Polar metabolites in Escherichia coli clinical isolate MS14387 after 2 h in RPMI 1640 medium

A clinical Escherichia coli isolate was grown overnight in rich broth and moved into RPMI 1640 medium for two hours. The cells were then quenched in cold buffer, washed and extracted. Derivatized polar metabolites were measured by targeted GC-MS/MS. This is the medium control for comparison with cells exposed to pooled human serum.

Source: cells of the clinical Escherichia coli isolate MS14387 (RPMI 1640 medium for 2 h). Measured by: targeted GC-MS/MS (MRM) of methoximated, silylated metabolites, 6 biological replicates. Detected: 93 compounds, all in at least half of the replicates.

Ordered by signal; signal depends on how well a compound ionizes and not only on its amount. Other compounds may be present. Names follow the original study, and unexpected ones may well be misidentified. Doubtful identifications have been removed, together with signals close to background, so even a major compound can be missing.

1. Phosphate
2. Trehalose
3. Maltose
4. Alanine
5. Succinic acid
6. Valine
7. Glutamic acid
8. Isoleucine
9. Glucose
10. Leucine
11. Aspartic acid
12. Glucose 6-phosphate
13. Tyrosine
14. Dimethylglycine
15. Nicotinamide
16. Uracil
17. Proline
18. Phenylalanine
19. Glyceric acid
20. Xanthine
21. Glycine
22. Cysteine
23. Lactic acid
24. Hypoxanthine
25. Pantothenic acid
26. Glycerol 3-phosphate
27. Ribose 5-phosphate
28. Palmitic acid
29. Stearic acid
30. 2-Phosphoglyceric acid
31. Adenine
32. Dihydroxyacetone phosphate
33. Glycolic acid
34. Mannitol
35. Fumaric acid
36. Nicotinic acid
37. Phosphoenolpyruvic acid
38. 2-Aminoadipic acid
39. Uridine
40. Serine
41. Fructose
42. beta-Alanine
43. Pyruvic acid
44. Mannose 6-phosphate
45. Malic acid
46. 2-Aminopimelic acid
47. Citric acid
48. 2-Hydroxyglutaric acid
49. Caproic acid
50. Glycerol 2-phosphate
51. Threonine
52. Ribose
53. N-Acetylmannosamine
54. Arginine
55. Cytosine
56. Fructose 1-phosphate
57. Homocysteine
58. Thymine
59. 2-Oxoglutaric acid
60. 4-Hydroxybenzoic acid
61. Cadaverine
62. Caprylic acid
63. Lauric acid
64. myo-Inositol
65. Myristic acid
66. Dihydrouracil
67. Phenyllactic acid
68. Sedoheptulose 7-phosphate
69. Phenylacetic acid
70. Ethanolamine
71. Methionine
72. Guanine
73. Arabinose
74. Glutaric acid
75. 3-Hydroxybutyric acid
76. Citramalic acid
77. Inosine
78. Palmitoleic acid
79. Oleic acid
80. 1-Hexadecanol
81. Acetylglycine
82. Adenosine
83. N6-Acetyllysine	seen in 5 of 6
84. Mesaconic acid
85. Erythritol
86. Lysine	seen in 5 of 6
87. Heptadecanoic acid
88. Thymidine
89. 4-Aminobenzoic acid
90. 2-Hydroxy-3-methylbutyric acid
91. Methylsuccinic acid
92. Homoserine
93. cis-Aconitic acid

Phosphate, trehalose and maltose lead the list, with alanine, succinate, valine and glucose close behind. Glucose and glucose 6-phosphate are prominent, consistent with a glucose-containing medium. Detector responses differ between compounds, so rank is only a rough guide.